**UDP**

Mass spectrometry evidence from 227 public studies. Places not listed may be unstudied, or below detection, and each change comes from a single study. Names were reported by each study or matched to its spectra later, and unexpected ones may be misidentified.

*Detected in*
- liver (Mus musculus) | 16 studies
- blood (Homo sapiens) | 7 studies
- bone marrow-derived macrophages (Mus musculus) | 5 studies
- cultured cells (Escherichia coli) | 4 studies
- MDA-MB-231 cells (Homo sapiens) | 3 studies
- blood plasma (Homo sapiens) | 3 studies
- brain (Mus musculus) | 3 studies
- feces (Mus musculus) | 3 studies
- cultured cells (Salmonella enterica) | 3 studies
- cultured cells (Schizosaccharomyces pombe) | 3 studies
- cultured cells (Staphylococcus aureus) | 3 studies
- HepG2 cells (Homo sapiens) | 2 studies
- red blood cells (Homo sapiens) | 2 studies
- cultured cells (Komagataella phaffii) | 2 studies
- bone marrow-derived dendritic cells (Mus musculus) | 2 studies
- hippocampus (Mus musculus) | 2 studies
- RAW264.7 cells (Mus musculus) | 2 studies
- tumor-associated macrophages (Mus musculus) | 2 studies
- heart (Mus musculus) | 2 studies
- longissimus dorsi muscle (Ovis aries) | 2 studies
- liver (Rattus norvegicus) | 2 studies
- immature Sertoli cells (Sus scrofa) | 2 studies
- cultured cells (Acidithiobacillus ferrooxidans) | 1 study
- cultured cells (Aeromonas veronii) | 1 study
- skin (Ahaetulla prasina) | 1 study
- skin (Anas platyrhynchos) | 1 study
- whole body (Anopheles coluzzii with Plasmodium falciparum) | 1 study
- embryo (Anopheles gambiae) | 1 study
- hindgut (Apis mellifera) | 1 study
- liver (Aquarana catesbeiana) | 1 study
- root (Arabidopsis thaliana) | 1 study
- mycelium (Aspergillus fumigatus) | 1 study
- leaf (Avena sativa) | 1 study
- brain (Bombus terrestris) | 1 study
- whole organism (Bombyx mori) | 1 study
- jejunum (Bos grunniens) | 1 study
- jejunum (Bos grunniens with Escherichia coli) | 1 study
- jejunum (Bos grunniens with Escherichia coli with Pediococcus pentosaceus) | 1 study
- leaf (Camellia sinensis) | 1 study
- cultured cells (Candida albicans) | 1 study
- cultured cells (Candida glabrata) | 1 study
- skeletal muscle (Capra hircus) | 1 study
- uterus (Capra hircus) | 1 study
- shoot apical meristem (Carica papaya) | 1 study
- Vero cells (Chlorocebus aethiops) | 1 study
- cultured cells (Chromochloris zofingiensis) | 1 study
- cultured cells (Comamonas testosteroni) | 1 study
- sperm (Crassostrea gigas) | 1 study
- oocytes (Crassostrea gigas) | 1 study
- CHO cells (Cricetulus griseus) | 1 study
- intestine (Ctenopharyngodon idella) | 1 study
- root (Cucurbita pepo) | 1 study
- intestinal contents (Cyprinus carpio) | 1 study
- mycelium (Cytospora chrysosperma) | 1 study
- intestine (Danio rerio) | 1 study
- muscle (Drosophila melanogaster) | 1 study
- head (Drosophila melanogaster) | 1 study
- liver (Eleutheronema tetradactylum) | 1 study
- cultured cells (Enterococcus faecalis) | 1 study
- hepatopancreas (Eriocheir sinensis) | 1 study
- cultured cells (Euglena gracilis) | 1 study
- tuber (Gastrodia elata with Heyndrickxia coagulans) | 1 study
- leaf (Ginkgo biloba) | 1 study
- mycelium (Glomerella cingulata) | 1 study
- root (Glycine max) | 1 study
- seed (Glycine max) | 1 study
- cultured cells (Hannaella zeae) | 1 study
- cultured cells (Helicobacter pylori) | 1 study
- SiHa cells (Homo sapiens) | 1 study
- HEK293 cells (Homo sapiens) | 1 study
- liver (Homo sapiens) | 1 study
- HONE-1 cells (Homo sapiens) | 1 study
- colorectal tumor (Homo sapiens) | 1 study
- NCI-H28 cells (Homo sapiens) | 1 study
- brain organoids (Homo sapiens) | 1 study
- HCT116 cells (Homo sapiens) | 1 study
- Huh7 cells (Homo sapiens) | 1 study
- H1792 cells (Homo sapiens) | 1 study
- U2OS cells (Homo sapiens) | 1 study
- diabetic foot ulcer (Homo sapiens with Staphylococcus aureus) | 1 study
- saliva (Homo sapiens) | 1 study
- left atrial appendage (Homo sapiens) | 1 study
- monocytes (Homo sapiens) | 1 study
- CD14+ monocytes (Homo sapiens) | 1 study
- skin fibroblasts (Homo sapiens) | 1 study
- A549 cells (Homo sapiens) | 1 study
- A549 cells (Homo sapiens with Alphainfluenzavirus influenzae) | 1 study
- pluripotent stem cells (Homo sapiens) | 1 study
- definitive endoderm (Homo sapiens) | 1 study
- biliary organoids (Homo sapiens) | 1 study
- Hep3B cells (Homo sapiens) | 1 study
- podocytes (Homo sapiens) | 1 study
- iPSC-derived neurons (Homo sapiens) | 1 study
- H1975 cells (Homo sapiens) | 1 study
- Ramos cells (Homo sapiens) | 1 study
- B cells (Homo sapiens) | 1 study
- B cells (Homo sapiens with Human gammaherpesvirus 4) | 1 study
- PC-3M cells (Homo sapiens) | 1 study
- Calu-3 cells (Homo sapiens) | 1 study
- HEK293T cells (Homo sapiens) | 1 study
- patient-derived xenograft tumor (Homo sapiens with Mus musculus) | 1 study
- breast tumor (Homo sapiens) | 1 study
- leukocytes (Homo sapiens) | 1 study
- U-87 MG cells (Homo sapiens) | 1 study
- U-373MG cells (Homo sapiens) | 1 study
- MIA PaCa-2 cells (Homo sapiens) | 1 study
- SCC13 cells (Homo sapiens) | 1 study
- MCF-7 cells (Homo sapiens) | 1 study
- blood serum (Homo sapiens) | 1 study
- ciPTEC-14.4 cells (Homo sapiens) | 1 study
- NCI-H295R cells (Homo sapiens) | 1 study
- activated T cells (Homo sapiens) | 1 study
- Lu-139 xenograft tumor (Homo sapiens with Mus musculus) | 1 study
- xenograft tumor (Homo sapiens with Mus musculus) | 1 study
- glioblastoma xenograft (Homo sapiens with Mus musculus) | 1 study
- ascending aorta (Homo sapiens) | 1 study
- OVCAR-8 cells (Homo sapiens) | 1 study
- 786-O cells (Homo sapiens) | 1 study
- pancreas (Homo sapiens) | 1 study
- Panc 10.05 cells (Homo sapiens) | 1 study
- mycelium (Kitasatospora aureofaciens) | 1 study
- cultured cells (Klebsiella pneumoniae) | 1 study
- bud (Lycium barbarum) | 1 study
- anterior insular cortex (Macaca fascicularis) | 1 study
- parietal cortex (Macaca fascicularis) | 1 study
- primary visual cortex (Macaca fascicularis) | 1 study
- colon (Macaca fascicularis) | 1 study
- hepatopancreas (Macrobrachium rosenbergii) | 1 study
- cultured cells (Mesotaenium endlicherianum) | 1 study
- bone marrow mesenchymal stromal cells (Mus musculus) | 1 study
- sperm (Mus musculus) | 1 study
- blood (Mus musculus) | 1 study
- C2C12 cells (Mus musculus) | 1 study
- femur (Mus musculus) | 1 study
- heart left ventricle (Mus musculus) | 1 study
- hepatocellular carcinoma (Mus musculus) | 1 study
- 4T1 tumor (Mus musculus) | 1 study
- colon (Mus musculus) | 1 study
- MSIE cells (Mus musculus) | 1 study
- gastrocnemius muscle (Mus musculus) | 1 study
- blood serum (Mus musculus) | 1 study
- lung (Mus musculus) | 1 study
- liver tumor (Mus musculus) | 1 study
- J2 macrophages (Mus musculus) | 1 study
- J2 macrophages (Mus musculus with Cowpox virus) | 1 study
- stomach (Mus musculus) | 1 study
- NIH-3T3 cells (Mus musculus) | 1 study
- lens (Mus musculus) | 1 study
- lens fiber cells (Mus musculus) | 1 study
- skeletal muscle (Mus musculus) | 1 study
- embryonic stem cells (Mus musculus) | 1 study
- prostate (Mus musculus) | 1 study
- placenta (Mus musculus) | 1 study
- quadriceps muscle (Mus musculus) | 1 study
- entorhinal cortex (Mus musculus) | 1 study
- primary visual cortex (Mus musculus) | 1 study
- embryonic fibroblasts (Mus musculus) | 1 study
- cerebral cortex (Mus musculus) | 1 study
- macrophages (Mus musculus) | 1 study
- bone marrow stromal cells (Mus musculus) | 1 study
- testis (Mus musculus) | 1 study
- cultured cells (Mycobacterium tuberculosis) | 1 study
- liver (Oncorhynchus mykiss) | 1 study
- longissimus dorsi muscle (Oryctolagus cuniculus) | 1 study
- abdominal aorta (Oryctolagus cuniculus) | 1 study
- root (Paeonia lactiflora) | 1 study
- rhizome (Paris fargesii) | 1 study
- rhizome (Paris forrestii) | 1 study
- rhizome (Paris polyphylla) | 1 study
- rhizome (Paris polyphylla var. yunnanensis) | 1 study
- gill (Penaeus vannamei) | 1 study
- mycelium (Penicillium italicum) | 1 study
- cultured cells (Prochlorococcus marinus) | 1 study
- cultured cells (Pseudomonas aeruginosa) | 1 study
- cultured cells (Pseudomonas umsongensis) | 1 study
- kidney (Rattus norvegicus) | 1 study
- NRK-49F cells (Rattus norvegicus) | 1 study
- cultured cells (Saccharomyces cerevisiae) | 1 study
- leaf (Solanum habrochaites) | 1 study
- glandular trichome (Solanum habrochaites) | 1 study
- leaf (Solanum lycopersicum) | 1 study
- glandular trichome (Solanum lycopersicum) | 1 study
- leaf (Solanum tuberosum) | 1 study
- seed (Sorghum bicolor) | 1 study
- biofilm (Staphylococcus aureus) | 1 study
- cultured cells (Streptococcus pneumoniae) | 1 study
- cultured cells (Streptococcus pyogenes) | 1 study
- cultured cells (Streptomyces virginiae) | 1 study
- cultured cells (Sulfitobacter sp.) | 1 study
- Sertoli cells (Sus scrofa) | 1 study
- biceps femoris muscle (Sus scrofa) | 1 study
- sausage (Sus scrofa) | 1 study
- longissimus dorsi muscle (Sus scrofa) | 1 study
- IPEC-J2 cells (Sus scrofa) | 1 study
- IPEC-J2 cells (Sus scrofa with Porcine epidemic diarrhea virus) | 1 study
- IPEC-J2 cells (Sus scrofa with Rotavirus A) | 1 study
- IPEC-J2 cells (Sus scrofa with Rotavirus A with Porcine epidemic diarrhea virus) | 1 study
- cultured cells (Synechococcus sp.) | 1 study
- larva (Thitarodes xiaojinensis with Ophiocordyceps sinensis) | 1 study
- fruiting body (Tremella fuciformis) | 1 study
- leaf (Triticum aestivum) | 1 study
- mycelium (Verticillium dahliae) | 1 study
- compost (microbial community with Agaricus bisporus) | 1 study
- supragingival dental plaque (microbial community with Homo sapiens) | 1 study
- hindgut (microbial community with Bombus terrestris) | 1 study

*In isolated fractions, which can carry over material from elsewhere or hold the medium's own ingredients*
- cultured cells, culture medium (Akkermansia muciniphila) | 1 study
- cultured cells, culture medium (Bacillus sp. HC-1) | 1 study
- cultured cells, outer membrane vesicles (Escherichia coli) | 1 study
- cultured cells, culture medium (Gordonia sp. HAEJ-1) | 1 study
- red blood cells, erythrocytes (Homo sapiens) | 1 study
- cultured cells, culture medium (Lacticaseibacillus rhamnosus) | 1 study
- cultured cells, culture medium (Lactobacillus plantarum) | 1 study
- cultured cells, culture medium (Lactobacillus rhamnosus) | 1 study
- cultured cells, outer membrane vesicles (Lactococcus lactis) | 1 study
- cultured cells, culture medium (Leucobacter sp. HA-1 with Bacillus sp. HC-1) | 1 study
- cultured cells, culture medium (Leucobacter sp. HA-1 with Gordonia sp. HAEJ-1) | 1 study
- cultured cells, extracellular vesicles (Shewanella oneidensis) | 1 study
- gut microbiome culture, culture medium (microbial community) | 1 study

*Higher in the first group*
- LPS (6 h) vs unstimulated — bone marrow-derived macrophages from male C57BL/6 mice, differentiated with L929-conditioned medium — 2.2-fold (n=4)
- LPS (6 h) vs none, both IFN-γ-primed — bone marrow-derived macrophages from male C57BL/6 mice, differentiated with L929-conditioned medium — 1.8-fold (n=4)
- phage-resistant mutant WRP vs wild type — enterotoxigenic Escherichia coli (ETEC) cells grown 18 h in LB medium — 2.1-fold (n=6)
- ASN2 deletion vs wild type — Candida glabrata cells cultured in DMEM for 3 h — 3-fold (n=6)
- strain KPC2 vs strain AJ218, both in RPMI 1640 medium — cells of Klebsiella pneumoniae clinical isolate KPC2 vs cells of Klebsiella pneumoniae clinical isolate AJ218 — 1.6-fold (n=6)
- spxB mutant vs wild type — Streptococcus pneumoniae D39 cells grown in chemically defined medium — 1.6-fold (n=6)
- spxB lctO double mutant vs wild type — Streptococcus pneumoniae D39 cells grown in chemically defined medium — 1.9-fold (n=6)
- stationary phase (1 d) vs exponential phase, on glucose — Escherichia coli K-12 cells grown in shake flasks — 5.3-fold (n=3)
- stationary phase (3 d) vs exponential phase, on glucose — Escherichia coli K-12 cells grown in shake flasks — 4.1-fold (n=3)
- UV-B for 1 h vs control light at 1 h — Mesotaenium endlicherianum SAG 12.97 cells grown on solid medium — 3.3-fold (n=3)
- UV-B for 2 h vs control light at 2 h — Mesotaenium endlicherianum SAG 12.97 cells grown on solid medium — 2.1-fold (n=3)
- UV-B for 3 h vs control light at 3 h — Mesotaenium endlicherianum SAG 12.97 cells grown on solid medium — 1.8-fold (n=3)
- Cdk8/19 inhibitor (2 weeks) vs DMSO, in serum/LIF — mouse embryonic stem cell lines cultured in serum/LIF — 6.2-fold (n=16)
- cowpox virus infection (MOI 0.5, 24 h) vs uninfected — immortalized mouse J2 macrophages — 1.6-fold (n=6)
- browning-resistant Yanshanzaofeng vs browning-susceptible Yanlong, after 6 months at 2 °C — kernels of Chinese chestnut (Castanea mollissima) nuts stored at 2 °C — 1.6-fold (n=3)
- KMT9α siRNA knockdown vs control siRNA (72 h) — human PC-3M prostate cancer cells — 3.3-fold (n=6)
- fourth vs first sampling (60 days later), monocropping — roots of Paeonia lactiflora (white peony) plants — 1.8-fold (n=3)
- 200 mM NaCl vs water (1 day) — roots of Cucurbita pepo cv. Xinhu 105 seedlings — 2.1-fold (n=3)
- high-oil cultivar Liaodou 90 vs high-protein cultivar Liaodou 84 — developing seeds (R6 stage) of field-grown Glycine max — 1.6-fold (n=6)

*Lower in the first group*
- creatine supplementation vs none, both LPS-stimulated in dialyzed-serum medium — LPS-stimulated bone marrow-derived dendritic cells of mice — 2.6-fold (n=3)
- lethal-dose etomidate vs control — brain tissue (cerebellum and olfactory bulbs removed) of mice — 1.6-fold (n=5)
- 1 mM L-asparagine vs unsupplemented, both ASN2 deletion — Candida glabrata cells cultured in DMEM for 3 h — 2-fold (n=6)
- confrontation culture with fungal pathogen vs KH13 grown alone — mycelium of Streptomyces strain KH13 (Streptomyces virginiae) scraped from CPDA plates — 2.6-fold (n=3)
- pooled human serum vs RPMI medium (2 h) — cells of the clinical Escherichia coli isolate MS14384 — 2.4-fold (n=6)
- pooled human serum vs RPMI medium (2 h) — cells of the clinical Escherichia coli isolate MS14387 — 2.1-fold (n=6)
- RPMI + galactose vs RPMI + glucose — cells of Streptococcus pneumoniae blood isolate 4559 (serotype 14) — 3.8-fold (n=6)
- pooled human serum vs RPMI 1640 medium — cells of Streptococcus pyogenes strain HKU419 (M1T1) — 3.8-fold (n=6)
- pooled human serum vs RPMI 1640 medium — cells of Streptococcus pyogenes strain 5448 (M1T1) — 3.1-fold (n=6)
- pooled human serum vs RPMI 1640 medium — cells of Streptococcus pyogenes strain SP444 (M4) — 1.6-fold (n=6)
- pooled human serum vs RPMI 1640 medium — cells of Streptococcus pyogenes strain PS006 (M28) — 2.9-fold (n=6)
- pooled human serum vs RPMI 1640 medium — cells of Streptococcus pyogenes strain PS003 (M77) — 3-fold (n=6)
- manganese stress vs untreated — Streptococcus pneumoniae D39 cells grown in chemically defined medium — 1.9-fold (n=6)
- zinc stress vs untreated — Streptococcus pneumoniae D39 cells grown in chemically defined medium — 11-fold (n=6)
- 60 min nitrogen starvation vs before starvation — wild-type Schizosaccharomyces pombe 972 h- cells grown in EMM2 medium — 2.5-fold (n=3)
- 3 h UV-B vs control light, at 5 h — Mesotaenium endlicherianum SAG 12.97 cells grown on solid medium — 5.5-fold (n=3)
- 90 vs 30 days after pollination — embryos of developing Juglans mandshurica fruit — quantified only in embryo S1 (n=3)
- 22-24 h vs 4-6 h after laying, dsGFP control embryos — embryos laid by blood-fed Anopheles gambiae females — 6.7-fold (n=3)
- 36-38 h vs 4-6 h after laying, dsGFP control embryos — embryos laid by blood-fed Anopheles gambiae females — 6.2-fold (n=3)
- Pkm2 knockout (4-hydroxytamoxifen-induced Cre-ER) vs wild type — immortalized mouse embryonic fibroblasts (Pkm2 floxed, Cre-ER) — 1.5-fold (n=4)
- phenanthrene-9,10-dione (2 h) vs DMSO vehicle — human Hep-G2 hepatoblastoma cells — 2.9-fold (n=4)
- menadione (2 h) vs DMSO vehicle — human Hep-G2 hepatoblastoma cells — 2.1-fold (n=4)
- antimycin A (2 h) vs DMSO vehicle — human Hep-G2 hepatoblastoma cells — 1.7-fold (n=4)
- niacin-free diet vs normal diet, both with GNE-617 — subcutaneous xenograft tumors of human Lu-139 small cell lung cancer cells in NOG mice — 36-fold (n=4)
- GNE-617 vs untreated, both on niacin-free diet — subcutaneous xenograft tumors of human Lu-139 small cell lung cancer cells in NOG mice — 52-fold (n=4)
- Cox10 knockout vs Cox10 floxed control — cultured CD31+ lung endothelial cells isolated from Cox10 floxed mice — 11-fold (n=3, technical repeats)
- 6 months vs 0 months of storage at 2 °C, cultivar Yanlong — kernels of Chinese chestnut (Castanea mollissima) nuts stored at 2 °C — 3.4-fold (n=3)
- 6 months vs 0 months of storage at 2 °C, cultivar Yanshanzaofeng — kernels of Chinese chestnut (Castanea mollissima) nuts stored at 2 °C — 1.7-fold (n=3)
- Hi-MYC vs wild type, both on control diet — dorsolateral prostate lobes of 24-week-old FVB mice — 1.9-fold (n=6)
- Lactobacillus crispatus transwell co-culture (48 h) vs no bacteria — human SiHa cervical cancer cells — 1.8-fold (n=8)
- embryonic day 21 vs embryonic day 15 — skin of female Yulin black duck embryos — 4.8-fold (n=6)
- embryonic day 27 vs embryonic day 21 — skin of female Yulin black duck embryos — 34-fold (n=6)
- atovaquone (2.5 h) vs DMSO — magnet-purified trophozoite-stage Plasmodium falciparum 3D7-infected human red blood cells — 2-fold (n=11)
- NITD246 (2.5 h) vs DMSO — magnet-purified trophozoite-stage Plasmodium falciparum 3D7-infected human red blood cells — 2-fold (n=5)
- GNE-617 (collected day 5) vs no inhibitor, both on niacin-free diet — Lu-139 small cell lung carcinoma xenograft tumours grown subcutaneously in NOG mice — 3-fold (n=5)
- GNE-617 (collected day 7) vs no inhibitor, both on niacin-free diet — Lu-139 small cell lung carcinoma xenograft tumours grown subcutaneously in NOG mice — 32-fold (n=5)

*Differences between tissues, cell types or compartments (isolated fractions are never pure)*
- liver vs dorsal skin, both after ethanol alone — Mus musculus — 7.5-fold higher (n=3)